GlcCer 34:1;O2

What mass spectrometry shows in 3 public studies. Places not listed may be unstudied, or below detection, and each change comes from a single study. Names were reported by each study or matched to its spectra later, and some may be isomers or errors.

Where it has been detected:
- blood plasma (Homo sapiens) — 1 study
- THP-1 macrophages (Homo sapiens) — 1 study
- liver (Mus musculus) — 1 study